Cer 18:1;O2/23:0

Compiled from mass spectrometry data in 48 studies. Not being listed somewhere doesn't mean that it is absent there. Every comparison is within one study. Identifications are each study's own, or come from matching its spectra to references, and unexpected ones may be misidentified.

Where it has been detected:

- blood plasma (Homo sapiens) [5 studies]
- blood serum (Homo sapiens) [4 studies]
- liver (Mus musculus) [4 studies]
- breast milk (Homo sapiens) [2 studies]
- heart (Mus musculus) [2 studies]
- kidney marrow (Danio rerio) [1 study]
- peripheral blood mononuclear cells (Homo sapiens) [1 study]
- HCT116 cells (Homo sapiens) [1 study]
- blood (Homo sapiens) [1 study]
- breast cancer xenograft (Homo sapiens with Mus musculus) [1 study]
- breast cancer xenograft (Homo sapiens with Mus musculus with Gallus gallus) [1 study]
- DLD-1 cells (Homo sapiens) [1 study]
- LIM1215 cells (Homo sapiens) [1 study]
- NCI-H460 cells (Homo sapiens) [1 study]
- tear fluid (Homo sapiens) [1 study]
- N/TERT-1 cells (Homo sapiens) [1 study]
- 786-O xenograft tumor (Homo sapiens with Mus musculus) [1 study]
- urine (Homo sapiens) [1 study]
- gingiva (Homo sapiens) [1 study]
- meningioma (Homo sapiens) [1 study]
- AGS cells (Homo sapiens) [1 study]
- AGS cells (Homo sapiens with Human gammaherpesvirus 4) [1 study]
- cerebral cortex (Homo sapiens) [1 study]
- corpus callosum (Homo sapiens) [1 study]
- PANC-1 cells (Homo sapiens) [1 study]
- SW1990 cells (Homo sapiens) [1 study]
- gastrocnemius muscle (Mus musculus) [1 study]
- cancer-associated adipocytes (Mus musculus) [1 study]
- skin wound (Mus musculus) [1 study]
- blood plasma (Mus musculus) [1 study]
- spleen B cells (Mus musculus) [1 study]
- skin (Mus musculus) [1 study]
- colon (Mus musculus) [1 study]
- C2C12 cells (Mus musculus) [1 study]
- hepatocytes (Mus musculus) [1 study]
- blood serum (Mus musculus) [1 study]
- kidney (Mus musculus) [1 study]
- brain (Mus musculus) [1 study]
- bone marrow-derived megakaryocytes (Mus musculus) [1 study]
- hippocampus (Mus musculus) [1 study]
- abdominal aorta (Oryctolagus cuniculus) [1 study]
- backfat (Sus scrofa) [1 study]
- abdominal subcutaneous adipose tissue (Sus scrofa) [1 study]
- bone marrow adipose tissue (Sus scrofa) [1 study]
- mesenteric adipose tissue (Sus scrofa) [1 study]
- epicardial adipose tissue (Sus scrofa) [1 study]
- omental adipose tissue (Sus scrofa) [1 study]
- intermuscular adipose tissue (Sus scrofa) [1 study]
- mammary adipose tissue (Sus scrofa) [1 study]
- subcutaneous adipose tissue (Sus scrofa) [1 study]
- pericardial adipose tissue (Sus scrofa) [1 study]
- perirenal adipose tissue (Sus scrofa) [1 study]
- retroperitoneal adipose tissue (Sus scrofa) [1 study]
- spleen-associated adipose tissue (Sus scrofa) [1 study]
- perivascular adipose tissue (Sus scrofa) [1 study]
- liver (Sus scrofa) [1 study]

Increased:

- high-fat diet vs control diet [liver of male ICR mice]: 2.6× (n=6)

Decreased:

- ECI2 overexpression vs negative control vector [human HCT116 colorectal cancer cells]: 1.9× (n=3)
- female vs male, both XY sex chromosomes [liver of mice]: 2.1× (n=11)
- female vs male, both XX sex chromosomes [liver of mice]: 2.6× (n=10)
- methionine-choline deficient diet vs control diet [liver of mice]: 1.8× (n=6)